Allolithocholic acid

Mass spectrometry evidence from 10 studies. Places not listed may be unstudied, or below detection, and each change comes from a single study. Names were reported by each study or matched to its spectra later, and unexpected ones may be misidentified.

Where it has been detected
• feces (Mus musculus) [4 studies]
• feces (Homo sapiens) [2 studies]
• feces (Cervus elaphus) [1 study]
• colon contents (Mus musculus) [1 study]
• cecal contents (Mus musculus) [1 study]
• feces (Rattus norvegicus) [1 study]

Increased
• cecal contents of male ICR mice | Guanxinning tablet (600 mg/kg/d, 6 weeks) vs vehicle, both on a high-fat diet | 3.1x (n=6)
• feces of Gansu red deer (Cervus elaphus kansuensis) | wild vs captive red deer | 4.1x (n=6)

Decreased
• feces of mice | antibiotic treatment vs none, both PRV-infected (2 dpi) | 100x (n=4)